# Metabolites in DMEM/F12 medium conditioned by anaerobic Escherichia coli (HILIC LC-MS, positive mode)

Escherichia coli was grown without oxygen in DMEM/F12 medium until it reached stationary phase. The cells were then removed by centrifugation and filtration, and the cell-free supernatant was profiled. Conditioned medium like this was used to test which bacterial products suppress adiponectin secretion by fat cells. Metabolites were measured by hydrophilic-interaction chromatography with positive-ion mass spectrometry.

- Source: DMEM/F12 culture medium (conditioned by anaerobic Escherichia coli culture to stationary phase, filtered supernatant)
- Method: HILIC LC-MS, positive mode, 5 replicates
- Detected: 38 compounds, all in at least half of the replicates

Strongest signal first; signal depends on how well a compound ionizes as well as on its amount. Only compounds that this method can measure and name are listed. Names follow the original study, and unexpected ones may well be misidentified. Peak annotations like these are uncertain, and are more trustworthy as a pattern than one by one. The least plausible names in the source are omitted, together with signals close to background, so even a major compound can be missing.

- Hypoxanthine
- Phenylalanine
- Isoleucine
- Proline
- Betaine
- GABA
- Lysine
- Methionine
- Alanine
- Thiamine
- Arginine
- Nicotinic acid
- Phosphocholine
- Tyrosine
- 4-Methyl-5-thiazoleethanol
- Cyclo(Phe-Pro)
- Arg-Ile
- N-Acetylputrescine
- Arg-Ala
- Arg-Lys
- Cystathionine
- Arg-Ser
- Choline
- Riboflavin
- Cyclo(Gly-Pro)
- Methionine sulfoxide
- AMP
- Ala-Pro
- Glutamine
- Arg-Asn
- Ornithine
- Ala-Phe
- Arg-Asp
- GMP
- Cytidine
- Inosine
- Arg-Met
- Ala-Trp

Hypoxanthine, a purine breakdown product, gives the strongest signal, ahead of the remaining medium amino acids phenylalanine, isoleucine and proline. Nicotinic acid, N-acetylputrescine and the cyclic dipeptide cyclo(Phe-Pro) are also detected.